# Plasma metabolites at acute graft-versus-host disease onset compared with transplant recipients without the disease

Adults who received stem cells from an HLA-identical sibling were sampled either at the first symptoms of acute graft-versus-host disease (GVHD), before corticosteroids, or at day 90 after transplantation if GVHD never developed. Acute GVHD is an attack by donor T cells on recipient tissues, often including the intestine, and it is accompanied by disruption of the gut microbiota. Many circulating metabolites, such as aryl sulfates and indoles, are made by gut bacteria from dietary compounds.

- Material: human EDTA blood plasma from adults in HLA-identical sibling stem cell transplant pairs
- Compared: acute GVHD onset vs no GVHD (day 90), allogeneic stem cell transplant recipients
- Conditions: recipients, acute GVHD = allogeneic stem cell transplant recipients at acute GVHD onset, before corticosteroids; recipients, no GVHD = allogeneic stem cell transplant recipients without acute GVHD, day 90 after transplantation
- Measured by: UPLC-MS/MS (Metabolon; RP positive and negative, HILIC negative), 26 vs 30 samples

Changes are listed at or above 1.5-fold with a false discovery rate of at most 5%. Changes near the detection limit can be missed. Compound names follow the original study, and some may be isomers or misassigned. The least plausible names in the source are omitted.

Of 767 compounds tested, 14 were higher and 37 lower in “recipients, acute GVHD” than in “recipients, no GVHD”.

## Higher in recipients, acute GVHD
{"name": "MG 16:1", "factor": "2.4x", "replicates_agreeing": "13/18"}
{"name": "Palmitoleic acid", "factor": "2.2x", "replicates_agreeing": "20/26"}
{"name": "FA 16:2", "factor": "2.1x", "replicates_agreeing": "22/26"}
{"name": "Cer 18:0;O2/18:0", "factor": "2x", "replicates_agreeing": "21/26"}
{"name": "Hydantoin-5-propionic acid", "factor": "1.9x", "replicates_agreeing": "19/26"}
{"name": "Dihydroorotic acid", "factor": "1.7x", "replicates_agreeing": "19/26"}
{"name": "2-Aminooctanoic acid", "factor": "1.7x", "replicates_agreeing": "23/26"}
{"name": "FA 17:1", "factor": "1.7x", "replicates_agreeing": "20/26"}
{"name": "AMP", "factor": "1.7x", "replicates_agreeing": "20/26"}
{"name": "Sphinganine", "factor": "1.6x", "replicates_agreeing": "24/26"}
{"name": "SM 36:0;O2", "factor": "1.6x", "replicates_agreeing": "21/26"}
{"name": "Pyroglutamic acid", "factor": "1.5x", "replicates_agreeing": "20/26"}
{"name": "Sphingosine", "factor": "1.5x", "replicates_agreeing": "25/26"}
{"name": "S-Sulfocysteine", "factor": "1.5x", "replicates_agreeing": "24/26"}

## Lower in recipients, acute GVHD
{"compound": "p-Cresol sulfate", "factor": "14x", "replicates_agreeing": "20/25"}
{"compound": "Piperine", "factor": "8.7x", "replicates_agreeing": "13/14"}
{"compound": "Phenol sulfate", "factor": "4.9x", "replicates_agreeing": "20/26"}
{"compound": "Catechol sulfate", "factor": "4.6x", "replicates_agreeing": "16/22"}
{"compound": "2-Aminophenol sulfate", "factor": "4.6x", "replicates_agreeing": "15/19"}
{"compound": "Taurolithocholic acid 3-sulfate", "factor": "4.5x", "replicates_agreeing": "15/19"}
{"compound": "7-Methylxanthine", "factor": "4.4x", "replicates_agreeing": "20/22"}
{"compound": "Theobromine", "factor": "4.3x", "replicates_agreeing": "22/24"}
{"compound": "N-Methylproline", "factor": "3.8x", "replicates_agreeing": "20/26"}
{"compound": "3-Methylxanthine", "factor": "3.8x", "replicates_agreeing": "18/19"}
{"compound": "4-Vinylphenol sulfate", "factor": "3.2x", "replicates_agreeing": "15/18"}
{"compound": "4-Ethylphenyl sulfate", "factor": "3x", "replicates_agreeing": "18/19"}
{"compound": "Homostachydrine", "factor": "2.9x", "replicates_agreeing": "23/25"}
{"compound": "PE P-18:0/18:2", "factor": "2.6x", "replicates_agreeing": "23/26"}
{"compound": "Phenylacetylglutamine", "factor": "2.5x", "replicates_agreeing": "19/26"}
{"compound": "PE P-16:0/18:2", "factor": "2.5x", "replicates_agreeing": "21/26"}
{"compound": "Carotene diol", "factor": "2.5x", "replicates_agreeing": "20/26"}
{"compound": "gamma-Glu-Cit", "factor": "2.1x", "replicates_agreeing": "22/25"}
{"compound": "Indole-3-acetic acid", "factor": "2.1x", "replicates_agreeing": "22/26"}
{"compound": "3-Carboxy-4-methyl-5-pentyl-2-furanpropionic acid", "factor": "2x", "replicates_agreeing": "21/26"}
{"compound": "PE P-18:0/20:4", "factor": "2x", "replicates_agreeing": "19/26"}
{"compound": "4-Guanidinobutanoic acid", "factor": "1.9x", "replicates_agreeing": "19/24"}
{"compound": "N5-Acetylornithine", "factor": "1.9x", "replicates_agreeing": "20/26"}
{"compound": "Androstenediol (3alpha,17alpha) monosulfate", "factor": "1.9x", "replicates_agreeing": "17/19"}
{"compound": "Homoarginine", "factor": "1.7x", "replicates_agreeing": "22/26"}
{"compound": "2-Hydroxydecanoic acid", "factor": "1.7x", "replicates_agreeing": "22/25"}
{"compound": "Eicosanedioic acid", "factor": "1.7x", "replicates_agreeing": "22/26"}
{"compound": "PE P-16:0/20:4", "factor": "1.7x", "replicates_agreeing": "20/26"}
{"compound": "2-Oxoarginine", "factor": "1.7x", "replicates_agreeing": "20/26"}
{"compound": "1-Pyrroline-5-carboxylic acid", "factor": "1.7x", "replicates_agreeing": "21/26"}
{"compound": "2-Aminoheptanoic acid", "factor": "1.6x", "replicates_agreeing": "20/26"}
{"compound": "Pyroglutamine", "factor": "1.6x", "replicates_agreeing": "20/26"}
{"compound": "5-Bromotryptophan", "factor": "1.6x", "replicates_agreeing": "20/25"}
{"compound": "N-Acetylarginine", "factor": "1.6x", "replicates_agreeing": "22/26"}
{"compound": "Docosanedioic acid", "factor": "1.5x", "replicates_agreeing": "22/23"}
{"compound": "Citrulline", "factor": "1.5x", "replicates_agreeing": "19/26"}
{"compound": "Arginine", "factor": "1.5x", "replicates_agreeing": "21/26"}

The largest decreases are in bacterial products of aromatic amino acid metabolism, led by p-cresol sulfate, along with phenol, catechol and 4-ethylphenyl sulfates and indole-3-acetic acid, a tryptophan-derived ligand of the aryl hydrocarbon receptor. Plasmalogens (PE P- species) also fall, and lower levels of diet markers such as piperine, theobromine and methylxanthines suggest reduced food intake. Because GVHD samples were taken at disease onset rather than at day 90, differences in time since transplant, antibiotics and diet may contribute alongside the disease itself.